## Annotated phenolic metabolites in dried leaves of Chronopappus bifrons

Chronopappus bifrons is a Brazilian shrub of the aster family, tribe Vernonieae. Its dried leaves were extracted with aqueous ethanol, defatted with hexane and profiled by UHPLC-high-resolution mass spectrometry. The extract formed part of a screen for inhibitors of dihydroorotate dehydrogenase from the parasite Leishmania major. Compounds were annotated tentatively from accurate mass, retention time and fragment spectra.

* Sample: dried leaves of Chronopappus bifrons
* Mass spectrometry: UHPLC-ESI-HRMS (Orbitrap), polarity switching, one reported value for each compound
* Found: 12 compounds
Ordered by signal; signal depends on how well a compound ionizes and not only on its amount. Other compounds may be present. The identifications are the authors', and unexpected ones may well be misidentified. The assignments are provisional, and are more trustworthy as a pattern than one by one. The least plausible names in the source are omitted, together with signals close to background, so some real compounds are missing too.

| rank | compound |
| --- | --- |
| 1 | Quinic acid |
| 2 | Tiliroside |
| 3 | Cryptochlorogenic acid |
| 4 | 1,5-Dicaffeoylquinic acid |
| 5 | 3,5-Dicaffeoylquinic acid |
| 6 | Isorhamnetin |
| 7 | 4,5-Dicaffeoylquinic acid |
| 8 | Quercitrin |
| 9 | Methyl 5-O-caffeoylquinate |
| 10 | Kaempferol |
| 11 | 5-O-Feruloylquinic acid |
| 12 | 5-Caffeoylquinic acid |

Quinic acid and tiliroside lead the list, followed by several mono- and dicaffeoylquinic acid isomers and a feruloylquinic acid. Tiliroside is a kaempferol glucoside esterified with p-coumaric acid. Isomers of dicaffeoylquinic acid share one mass, so the positional assignments are tentative.